Cer 41:1

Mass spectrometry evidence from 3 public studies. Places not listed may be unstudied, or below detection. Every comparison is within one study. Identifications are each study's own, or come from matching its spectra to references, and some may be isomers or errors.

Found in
  breast cancer cell lines (Homo sapiens); 1 study
  blood plasma (Homo sapiens); 1 study
  blood serum (Homo sapiens); 1 study